Lys-Asn

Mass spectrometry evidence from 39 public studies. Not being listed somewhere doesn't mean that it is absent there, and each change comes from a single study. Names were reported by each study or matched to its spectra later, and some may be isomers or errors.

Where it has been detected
  feces (Mus musculus)  7 studies
  feces (Homo sapiens)  3 studies
  intestinal contents (Larimichthys crocea)  2 studies
  salivary gland (Aedes aegypti)  1 study
  whole body (Anopheles coluzzii with Plasmodium falciparum)  1 study
  fruiting body (Auricularia heimuer)  1 study
  leaf (Avena sativa)  1 study
  coelomic fluid (Azumapecten farreri)  1 study
  whole larva (Bombyx mori)  1 study
  root (Cucurbita pepo)  1 study
  intestinal contents (Cyprinus carpio)  1 study
  liver (Eleutheronema tetradactylum)  1 study
  brain (Eleutheronema tetradactylum)  1 study
  intestine (Eleutheronema tetradactylum)  1 study
  cultured cells (Escherichia coli)  1 study
  leaf (Ginkgo biloba)  1 study
  colorectal tumor (Homo sapiens)  1 study
  left atrial appendage (Homo sapiens)  1 study
  tear fluid (Homo sapiens)  1 study
  feces (Mus musculus with Rhizopus microsporus)  1 study
  hepatocellular carcinoma (Mus musculus)  1 study
  liver (Mus musculus)  1 study
  cecal contents (Mus musculus)  1 study
  stomach (Mus musculus)  1 study
  bone marrow-derived macrophages (Mus musculus)  1 study
  rhizome (Paris fargesii)  1 study
  rhizome (Paris forrestii)  1 study
  rhizome (Paris polyphylla var. yunnanensis)  1 study
  intestine (Seriola dumerili)  1 study
  liver (Silurus meridionalis)  1 study
  leaf (Zea mays)  1 study

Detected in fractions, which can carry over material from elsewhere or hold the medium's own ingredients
  cultured cells, culture medium (Lacticaseibacillus rhamnosus)  1 study
  cultured cells, culture medium (Pseudarthrobacter oxydans)  1 study
  cultured cells, culture medium (Rhizopus microsporus)  1 study
  cultured cells, extracellular vesicles (Shewanella oneidensis)  1 study
  cultured cells, culture medium (Streptomyces sp. HU2014)  1 study

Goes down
  feces of mice; Hypsizygus marmoreus vs none, both on a high-fat diet: 2.7× (n=5)